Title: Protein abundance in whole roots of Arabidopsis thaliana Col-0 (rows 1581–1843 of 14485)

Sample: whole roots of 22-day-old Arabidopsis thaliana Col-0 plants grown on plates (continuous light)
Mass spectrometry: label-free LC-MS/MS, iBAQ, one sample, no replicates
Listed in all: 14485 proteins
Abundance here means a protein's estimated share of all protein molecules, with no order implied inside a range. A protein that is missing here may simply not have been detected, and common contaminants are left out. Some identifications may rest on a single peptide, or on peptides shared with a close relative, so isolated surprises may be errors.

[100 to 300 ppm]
Symbol	Name
At4g06744	Uncharacterized protein At4g06744
At5g42100	Glucan endo-1,3-beta-glucosidase 10
ATS3A	Embryo-specific protein ATS3A
BOB1	Protein BOBBER 1
DRT102	DNA damage-repair/toleration protein DRT102
GER1	GDP-L-fucose synthase 1
GLCNAC1PUT1	UDP-N-acetylglucosamine diphosphorylase 1
PAI1	N-(5'-phosphoribosyl)anthranilate isomerase 1, chloroplastic
STL2P	SEC12-like protein 2
TSB1	Tryptophan synthase beta chain 1, chloroplastic
UBC30	Ubiquitin-conjugating enzyme E2 30

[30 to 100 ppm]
Gene	Protein
4CL2	4-coumarate--CoA ligase 2
4CLL7	4-coumarate--CoA ligase-like 7
AAPT2	Choline/ethanolaminephosphotransferase 2
AARE	Acylamino-acid-releasing enzyme
AATP2	ADP,ATP carrier protein 2, chloroplastic
ABCF3	ABC transporter F family member 3
ABCF4	ABC transporter F family member 4
ACLB-1	ATP-citrate synthase beta chain protein 1
ACP3	Acyl carrier protein 3, chloroplastic
AHL19	AT-hook motif nuclear-localized protein 19
AIG2C	Protein AIG2 C
AIG2LB	AIG2-like protein B
AKR2A	Ankyrin repeat domain-containing protein 2A
ALPHAC-AD	AP-2 complex subunit alpha-2
AMT1-3	Ammonium transporter 1 member 3
APXS	L-ascorbate peroxidase S, chloroplastic/mitochondrial
ARAC5	Rac-like GTP-binding protein ARAC5
At1g11360	UspA domain-containing protein
At1g15270	Uncharacterized protein At1g15270
At1g21900	Transmembrane emp24 domain-containing protein p24delta5
At1g22280	Probable protein phosphatase 2C 9
At1g32060	Phosphoribulokinase, chloroplastic
At1g33040	Nascent polypeptide-associated complex subunit alpha-like protein 5
At1g33490	E3 ubiquitin-protein ligase
AT1G48860	
At1g51060	Probable histone H2A.1
At1g54690	Probable histone H2AXb
At1g63290	Ribulose-phosphate 3-epimerase
At1g66430	Probable fructokinase-6, chloroplastic
At1g69510	cAMP-regulated phosphoprotein 19-related protein
At1g71840	Transducin family protein / WD-40 repeat family protein
At1g74260	Probable phosphoribosylformylglycinamidine synthase, chloroplastic/mitochondrial
At1g75300	At1g75300
At1g76010	Uncharacterized protein At1g76010
At1g76810	Translation initiation factor IF-2 like protein
At1g79260	Peroxynitrite isomerase Rv2717c
At2g04520	Eukaryotic translation initiation factor 4C
At2g24580	Probable sarcosine oxidase
At2g25280	Protein MEMO1
At2g31490	At2g31490
AT2G32090	
At2g34560	(thale cress) hypothetical protein
At2g37690	phosphoribosylaminoimidazole carboxylase
At2g41380	(thale cress) hypothetical protein
At2g42710	Uncharacterized protein At2g42710
At3g02880	Probable inactive receptor kinase At3g02880
At3g04600	Tryptophan--tRNA ligase, cytoplasmic
At3g09925	Pollen Ole e 1 allergen and extensin family protein
At3g11800	(thale cress) hypothetical protein
At3g12130	Zinc finger CCCH domain-containing protein 36
At3g12260	NADH dehydrogenase [ubiquinone] 1 alpha subcomplex subunit 6
At3g15020	Malate dehydrogenase 2, mitochondrial
At3g15260	Probable protein phosphatase 2C 39
At3g16530	Lectin-like protein At3g16530
At3g20790	NAD(P)-binding Rossmann-fold superfamily protein
At3g23300	Probable methyltransferase PMT1
At3g25290	Cytochrome b561 and DOMON domain-containing protein At3g25290
At3g27570	AT3g27570/MMJ24_12
AT3G52500	
At3g61260	Uncharacterized protein At3g61260
At4g08520	Coatomer subunit zeta-3
AT4G10750	
AT4G17100	
At4g26220	Probable caffeoyl-CoA O-methyltransferase At4g26220
At4g29870	At4g29870
At4g32130	ER membrane protein complex subunit 7 homolog
AT4G38350	
AT4G38810	
At5g03345	Membrane magnesium transporter
At5g03460	(thale cress) hypothetical protein
At5g04420	Acyl-CoA-binding domain-containing protein
AT5G05500	
At5g06060	Tropinone reductase homolog At5g06060
At5g08180	H/ACA ribonucleoprotein complex subunit 2-like protein
At5g10730	NAD(P)-binding domain-containing protein
At5g10770	Aspartyl protease family protein At5g10770
At5g10780	ER membrane protein complex subunit 4
AT5G16660	
At5g17530	phosphoglucomutase (alpha-D-glucose-1,6-bisphosphate-dependent)
At5g18400	Anamorsin homolog
At5g19240	Uncharacterized GPI-anchored protein At5g19240
At5g20060	Alpha/beta-Hydrolases superfamily protein
At5g21105	L-ascorbate oxidase
At5g22140	FAD/NAD(P)-binding oxidoreductase family protein
At5g23890	AT5G23890 protein
AT5G36210	
At5g37990	Probable S-adenosylmethionine-dependent methyltransferase At5g37990
At5g38910	Putative germin-like protein subfamily 1 member 9
At5g53850	Probable bifunctional methylthioribulose-1-phosphate dehydratase/enolase-phosphatase E1
At5g58490	NAD-dependent epimerase/dehydratase domain-containing protein
At5g65750	2-oxoglutarate dehydrogenase, E1 component
AT5G65760	
At5g66530	glucose-6-phosphate 1-epimerase
ATARFC1	
AXR1	NEDD8-activating enzyme E1 regulatory subunit AXR1
BCCP1	Biotin carboxyl carrier protein of acetyl-CoA carboxylase 1, chloroplastic
BGLU25	Probable inactive beta-glucosidase 25
BIG5	Brefeldin A-inhibited guanine nucleotide-exchange protein 5
BPA1	Binding partner of ACD11 1
CAD1	Probable cinnamyl alcohol dehydrogenase 1
CB5-A	Cytochrome b5 isoform A
CCT6A	T-complex protein 1 subunit zeta 1
CEL1	Endoglucanase 8
CP29B	RNA-binding protein CP29B, chloroplastic
CPK5	Calcium-dependent protein kinase 5
CSN5A	COP9 signalosome complex subunit 5a
CuAOzeta	Amine oxidase [copper-containing] zeta, peroxisomal
CXE2	Probable carboxylesterase 2
CYFBP	Fructose-1,6-bisphosphatase, cytosolic
CYP22	Peptidyl-prolyl cis-trans isomerase CYP22
CYP51G1	Sterol 14-demethylase
CYP71A19	Cytochrome P450 71A19
CYP71B6	Cytochrome P450 71B6
CYSD2	Bifunctional L-3-cyanoalanine synthase/cysteine synthase D2
DCD	Bifunctional D-cysteine desulfhydrase/1-aminocyclopropane-1-carboxylate deaminase, mitochondrial
DEK3	DEK domain-containing chromatin-associated protein 3
DHS2	Phospho-2-dehydro-3-deoxyheptonate aldolase 2, chloroplastic
DRG1	Developmentally-regulated G-protein 1
DRP1E	Phragmoplastin DRP1E
ECI2	Enoyl-CoA delta isomerase 2, peroxisomal
ECR1	NEDD8-activating enzyme E1 catalytic subunit
EMB1241	
EMB2731	ER membrane protein complex subunit 8/9 homolog
ERD15	Protein EARLY RESPONSIVE TO DEHYDRATION 15
ERDJ2A	DnaJ protein ERDJ2A
FAAH	Fatty acid amide hydrolase
FAH	Fumarylacetoacetase
FAX3	Protein FATTY ACID EXPORT 3, chloroplastic
FER4	Ferritin-4, chloroplastic
FIP1	GEM-like protein 1
FTSH3	ATP-dependent zinc metalloprotease FTSH 3, mitochondrial
GAPB	Glyceraldehyde-3-phosphate dehydrogenase GAPB, chloroplastic
GH3.17	Indole-3-acetic acid-amido synthetase GH3.17
GLDH	L-galactono-1,4-lactone dehydrogenase, mitochondrial
GLO1	Glycolate oxidase 1
GLP10	Germin-like protein subfamily 2 member 4
GPX5	Probable glutathione peroxidase 5
GRH1	GRR1-like protein 1
GRXS12	Monothiol glutaredoxin-S12, chloroplastic
GRXS17	Monothiol glutaredoxin-S17
GSTU24	Glutathione S-transferase U24
GSTU27	Glutathione S-transferase U27
GULLO2	L-gulonolactone oxidase 2
GULLO5	L-gulonolactone oxidase 5
HAT	Zinc finger BED domain-containing protein DAYSLEEPER
HEL	Hevein-like preproprotein
HEMC	Porphobilinogen deaminase, chloroplastic
HEXO1	Beta-hexosaminidase 1
HIPL2	HIPL2 protein
HIT4	Protein HEAT INTOLERANT 4
HLB1	Protein HLB1
HMT-2	Homocysteine S-methyltransferase 2
HON5	
HPAT1	Hydroxyproline O-arabinosyltransferase 1
HSP70-4	Heat shock 70 kDa protein 4
IGMT4	Indole glucosinolate O-methyltransferase 4
IPP1	Isopentenyl-diphosphate Delta-isomerase I, chloroplastic
IPS3	Probable inositol 3-phosphate synthase isozyme 3
JAL16	Jacalin-related lectin 16
JAL8	Jacalin-related lectin 8
KING1	SNF1-related protein kinase regulatory subunit gamma-1
KLCR1	Protein KINESIN LIGHT CHAIN-RELATED 1
KPNB1	Importin subunit beta-1
LACS9	Long chain acyl-CoA synthetase 9, chloroplastic
LAP2	Leucine aminopeptidase 2, chloroplastic
LTPG11	Non-specific lipid transfer protein GPI-anchored 11
LYM2	LysM domain-containing GPI-anchored protein 2
MIC10	MICOS complex subunit MIC10
MOS11	Protein MODIFIER OF SNC1 11
MPC3	Mitochondrial pyruvate carrier 3
MPK6	Mitogen-activated protein kinase 6
MSI1	Histone-binding protein MSI1
MVP1	Inactive GDSL esterase/lipase-like protein 25
NHL3	NDR1/HIN1-like protein 3
NIA1	Nitrate reductase [NADH] 1
NLP3	Omega-amidase, chloroplastic
NOP5-1	Probable nucleolar protein 5-1
NRPB5A	DNA-directed RNA polymerases II and IV subunit 5A
NTF2	Nuclear transport factor 2
NUDT1	Nudix hydrolase 1
OEP161	Outer envelope pore protein 16-1, chloroplastic
OOP	Organellar oligopeptidase A, chloroplastic/mitochondrial
OTU2	OVARIAN TUMOR DOMAIN-containing deubiquitinating enzyme 2
PAE2	Proteasome subunit alpha type-5-B
PAHX	Phytanoyl-CoA dioxygenase
PAPP5	Serine/threonine-protein phosphatase 5
PCAP2	Plasma membrane-associated cation-binding protein 2
PCK2	Phosphoenolpyruvate carboxykinase (ATP) 2
PDX12	Pyridoxal 5'-phosphate synthase-like subunit PDX1.2
PER64	Peroxidase 64
petA	Cytochrome f
PFK7	ATP-dependent 6-phosphofructokinase 7
PGL3	6-phosphogluconolactonase 3, chloroplastic
PIP1.4	Probable aquaporin PIP1-4
PIP2-3	Aquaporin PIP2-3
PIRL9	Plant intracellular Ras-group-related LRR protein 9
PKP3	Plastidial pyruvate kinase 3, chloroplastic
PLC2	Phosphoinositide phospholipase C 2
PLIM2A	LIM domain-containing protein PLIM2a
PPC4-2	Probable protein phosphatase 2C 21
PRA1B2	PRA1 family protein B2
PRA1B4	PRA1 family protein B4
PRP19A	Pre-mRNA-processing factor 19 homolog 1
PRP8A	Pre-mRNA-processing-splicing factor 8A
PRS5	Ribose-phosphate pyrophosphokinase 5, chloroplastic
psaA	Photosystem I P700 chlorophyll a apoprotein A1
psbE	Cytochrome b559 subunit alpha
PSBS	Photosystem II 22 kDa protein, chloroplastic
RABA1E	Ras-related protein RABA1e
RABA4A	Ras-related protein RABA4a
RER2	Protein RETICULATA-RELATED 2, chloroplastic
RFS5	Probable galactinol--sucrose galactosyltransferase 5
RHIP1	RGS1-HXK1-interacting protein 1
RNU1	U1 small nuclear ribonucleoprotein 70 kDa
RPL10A	Large ribosomal subunit protein uL16z
RPP2D	Large ribosomal subunit protein P2w
RS2Z33	Serine/arginine-rich splicing factor RS2Z33
RZ1A	Glycine-rich RNA-binding protein RZ1A
SAG21	Protein SENESCENCE-ASSOCIATED GENE 21, mitochondrial
SAT5	Serine acetyltransferase 5
SCPL48	Serine carboxypeptidase-like 48
SDR1	(+)-neomenthol dehydrogenase
SLY1	SEC1 family transport protein SLY1
SMD1A	Small nuclear ribonucleoprotein SmD1a
STR2	Thiosulfate/3-mercaptopyruvate sulfurtransferase 2
STT3A	Dolichyl-diphosphooligosaccharide--protein glycosyltransferase subunit STT3A
SYP132	Syntaxin-132
TGG5	Myrosinase 5
TIM44-2	Mitochondrial import inner membrane translocase subunit TIM44-2
TIP2-3	Aquaporin TIP2-3
TMN1	Transmembrane 9 superfamily member 1
TSBtype2	
TUBB7	Tubulin beta-7 chain
UBC14	Ubiquitin-conjugating enzyme E2 14
UBC4	Ubiquitin-conjugating enzyme E2 4
UBP12	Ubiquitin C-terminal hydrolase 12
UCH3	Ubiquitin carboxyl-terminal hydrolase 3
UGD4	UDP-glucose 6-dehydrogenase 4
UGE1	Bifunctional UDP-glucose 4-epimerase and UDP-xylose 4-epimerase 1
UGE4	UDP-glucose 4-epimerase 4
UGT72E1	UDP-glycosyltransferase 72E1
UGT89C1	Flavonol 7-O-rhamnosyltransferase
UREG	Urease accessory protein G
URH2	Probable uridine nucleosidase 2
UVR8	Ultraviolet-B receptor UVR8
VAMP713	Vesicle-associated membrane protein 713
VHA-a2	V-type proton ATPase subunit a2
VIP3	WD repeat-containing protein VIP3
VLN3	Villin-3
VPS26B	Vacuolar protein sorting-associated protein 26B
WLIM1	LIM domain-containing protein WLIM1
YKT61	VAMP-like protein YKT61